# Roseovarius nubinhibens ISM cells grown on 4-hydroxybenzoate versus pyruvate: negative-mode LC-MS metabolites

Roseovarius nubinhibens ISM is a marine alphaproteobacterium of the Roseobacter clade. Here it was grown in a marine basal medium (with a trace of yeast extract) on either 4-hydroxybenzoate or pyruvate as the main carbon source until mid-growth, then washed and extracted for untargeted metabolite profiling. Aromatic 4-hydroxybenzoate is broken down through protocatechuate and the β-ketoadipate pathway, ending in succinyl-CoA and acetyl-CoA. Pyruvate, in contrast, enters central metabolism directly.

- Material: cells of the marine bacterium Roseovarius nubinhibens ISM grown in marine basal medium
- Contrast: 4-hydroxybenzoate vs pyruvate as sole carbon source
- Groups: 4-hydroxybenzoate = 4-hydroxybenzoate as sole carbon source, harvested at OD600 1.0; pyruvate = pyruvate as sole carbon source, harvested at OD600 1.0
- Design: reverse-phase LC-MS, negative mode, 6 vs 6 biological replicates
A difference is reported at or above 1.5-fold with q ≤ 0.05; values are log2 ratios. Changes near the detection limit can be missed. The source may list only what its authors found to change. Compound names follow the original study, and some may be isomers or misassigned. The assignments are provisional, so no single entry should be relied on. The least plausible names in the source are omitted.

Of 19 compounds compared, 6 were higher and none lower in “4-hydroxybenzoate” than in “pyruvate”.

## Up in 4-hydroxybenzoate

| compound | log2 ratio |
| --- | --- |
| 3-Phosphoglyceric acid | +1.9 |
| Fructose 6-phosphate | +1.2 |
| Citric acid | +1.0 |
| ADP | +1.0 |
| 2-Hydroxyglutaric acid | +0.8 |
| N-Acetylglutamic acid | +0.7 |

The metabolites higher in 4-hydroxybenzoate-grown cells include central carbon intermediates such as 3-phosphoglycerate, fructose 6-phosphate and citrate, along with ADP. Identifications come from an untargeted survey matched against spectral databases, so individual names should be taken as annotations rather than confirmed structures.